== Acylcarnitines and free carnitine in liver of untreated male Sprague-Dawley rats ==

These livers come from the vehicle-control arm of a 13-week rat toxicology study of a triple PPAR agonist. Acylcarnitines carry fatty acids and other acyl groups across the mitochondrial membrane for beta-oxidation. Their acyl-chain profile therefore reflects the flux through fatty acid and branched-chain amino acid catabolism. They were extracted from frozen tissue, butyl-derivatized and measured by targeted LC-MS/MS.

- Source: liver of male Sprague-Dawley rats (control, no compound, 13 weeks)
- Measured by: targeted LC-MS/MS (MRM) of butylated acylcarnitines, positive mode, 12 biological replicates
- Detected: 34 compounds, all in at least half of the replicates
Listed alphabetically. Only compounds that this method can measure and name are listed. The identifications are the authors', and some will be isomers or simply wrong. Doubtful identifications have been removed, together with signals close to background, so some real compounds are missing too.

- CAR 10:0
- CAR 10:1
- CAR 10:2
- CAR 12:0
- CAR 12:1
- CAR 14:0
- CAR 14:0;OH
- CAR 14:1
- CAR 14:2
- CAR 15:0
- CAR 16:0
- CAR 16:0;OH
- CAR 16:1
- CAR 16:1;O
- CAR 16:2
- CAR 17:0
- CAR 18:0
- CAR 18:0;OH
- CAR 18:1
- CAR 18:1;OH
- CAR 18:2
- CAR 18:2;O
- CAR 20:0
- CAR 20:1
- CAR 20:2
- CAR 2:0
- CAR 3:0
- CAR 4:0
- CAR 5:0
- CAR 5:1
- CAR 6:0
- CAR 8:0
- CAR 8:1
- Carnitine

The panel spans free carnitine, short-chain species (acetyl- to hexanoylcarnitine, including C5:1 and C5 species from branched-chain amino acid breakdown), medium-chain and long-chain species, and several hydroxylated long-chain forms. Hydroxylated long-chain species are typical intermediates of mitochondrial beta-oxidation. The list is not ranked by amount.